Metabolites in feces of healthy laboratory mice (negative-ion LC-MS)

Fresh fecal pellets were collected from untreated mice that served as healthy controls in a dextran sulfate sodium (DSS) colitis study. Metabolites were extracted with cold methanol and profiled by untargeted reverse-phase LC-MS in negative ion mode. Feces combine undigested diet, host secretions such as bile and shed epithelium, and products of the gut microbiota.

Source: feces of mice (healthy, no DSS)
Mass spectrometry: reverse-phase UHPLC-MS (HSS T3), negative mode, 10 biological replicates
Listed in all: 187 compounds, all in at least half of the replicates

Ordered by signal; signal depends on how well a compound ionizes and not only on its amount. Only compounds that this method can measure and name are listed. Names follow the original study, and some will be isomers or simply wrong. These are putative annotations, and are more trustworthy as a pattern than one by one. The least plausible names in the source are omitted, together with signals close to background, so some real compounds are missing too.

LPE 18:0
LPG 16:0
LPG 18:1
LPE 16:0
Hexuronic acid
Deoxycholic acid
LPE 18:1
Xanthine
Pantothenic acid
Thymidine
LPI 16:0
Deoxyinosine
PC 16:0_18:2
Malic acid
Glutamic acid
Arachidonic acid
Succinic acid
Ketoleucine
3-Methyl-2-oxovaleric acid
Glucose
Deoxyuridine
Hypoxanthine
Xanthosine
LPE 18:2
Docosahexaenoic acid
PC 16:0_16:1
4-Pyridoxic acid
Azelaic acid
Taurine
LPC 18:2
Docosapentaenoic acid
Ferulic acid
N-Acetylglutamic acid
LPI 18:1
PG 34:1
Phenylalanine
Phenyllactic acid
LPC O-16:0
PC 14:0_16:0
Glycerophosphoinositol
Tryptophan
Dihydroferulic acid
LPA 16:0
Aspartic acid
Ile-Glu
PC 16:0_22:6
Deoxyguanosine
PC 18:2_18:2
Uric acid
Citric acid
LPA 18:2
2-Hydroxy-3-methylpentanoic acid
2-Oxoglutaric acid
Ile-Ile
N-Acetylaspartic acid
HexCer 18:1;O2/16:0
Thymine
Thr-Val
Pro-Tyr
LPE 16:1
Ala-Ser
Glu-Ala
PE 18:1_18:1
Leu-Leu
4-Hydroxyphenyllactic acid
Asp-Thr
Leu-Val
LPE 20:4
Glutaric acid
Gly-Ile
LPC O-18:0
Gly-Phe
2-Hydroxyglutaric acid
Glyceric acid
Glu-Thr
Tetradecanedioic acid
Nicotinic acid
LPE 22:6
Ser-Leu
Suberic acid
2-Oxobutanoic acid
Glu-Phe
Gly-Glu
LPA 18:1
3-Hydroxybutyric acid
Dihydrocaffeic acid
Gln-Ile
Glutamine
FA 22:4
PC 18:0_20:4
Fucose
Leu-Ser
dTMP
Phe-Ser
Malonic acid
N-Acetylalanine
Hexadecanedioic acid
N-Acetylleucine
PC 18:0_22:6
EPA
Threonine
Leu-Glu
Ala-Ile
Guanosine
Ser-Thr
Gly-Met
N-Acetylasparagine
LPA 18:0
Glu-Met
2-Hydroxybutyric acid
Leu-Tyr
Thr-Phe
Methylsuccinic acid
Serine
Ala-Val
Pro-Thr
Glu-Asn
Leu-Gly
N-Acetyltyrosine
Threonic acid
N-Glycolylneuraminic acid
Xanthurenic acid
Stercobilin
Leu-Ala
Leu-Met
Glycitein
Indolelactic acid
Glycolic acid
N-Acetyltryptophan
N-Acetylvaline
Phe-Glu
Asp-Phe
Ala-Glu
Ala-Asn
Isobutyrylglycine
Orotic acid
Acetylglycine
Phenylpyruvic acid
Urocanic acid
Dihomo-gamma-linolenic acid
N-Acetylglutamine
Leu-Asn
dAMP
Thr-Ala
Adenine
2-Oxoadipic acid
Thr-Tyr
2-Methylbutyrylglycine
2-Hydroxyphenylacetic acid
LPC 20:4
Asp-Ile
Phe-Thr
Asp-Val
FMN
Aconitic acid
dCMP
p-Cresol sulfate
Arginine
Ile-Leu
Gly-Asp
3-Hydroxybenzoic acid
4-Hydroxyphenylacetic acid
Protocatechuic acid
Asn-Ser
Gly-Lys
Gly-Ser
Ser-Ser
Phenol sulfate
Daidzein 7-O-glucuronide
Folic acid
N-Acetylarginine
Creatine
Hippuric acid
3-Hydroxyanthranilic acid
Ile-Met
Ala-Lys
Glu-Lys
Asn-Met
Pro-Val
Ser-Lys
Thr-Met
Daidzein 4'-sulfate
Pyridoxine
Pro-Ile
Ala-Trp
Thr-Ile
His-Lys

Lysophospholipids, especially lysophosphatidylethanolamines and lysophosphatidylglycerols, lead the list, with nucleosides, purines and organic acids close behind. Deoxycholic acid, a secondary bile acid made by gut bacteria, is prominent. Soy isoflavones such as glycitein probably come from the chow.